## Myricetin

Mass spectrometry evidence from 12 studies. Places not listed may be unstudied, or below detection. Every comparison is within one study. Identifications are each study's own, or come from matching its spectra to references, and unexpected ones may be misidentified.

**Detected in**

wine (Vitis vinifera): 3 studies
leaf (Camellia sinensis): 2 studies
leaf (Ginkgo biloba): 2 studies
leaf (Camellia lanceoleosa): 1 study
berry (Ribes nigrum): 1 study
bark (Salix integra): 1 study
bark (Salix miyabeana): 1 study
bark (Salix × jiangsuensis): 1 study
leaf (Vitis vinifera): 1 study

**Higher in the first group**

ripe berries of blackcurrant (Ribes nigrum cv. Narve Viking); outdoor ambient vs phytotron natural long day at 18 °C: 1.6x (n=4)

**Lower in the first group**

exocarp of developing Juglans mandshurica fruit; 90 vs 30 days after pollination: 2.8x (n=3)

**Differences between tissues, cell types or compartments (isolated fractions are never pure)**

Camellia lanceoleosa; root vs leaf: 75x lower (n=3)
Camellia lanceoleosa; stem vs leaf: 69x lower (n=3)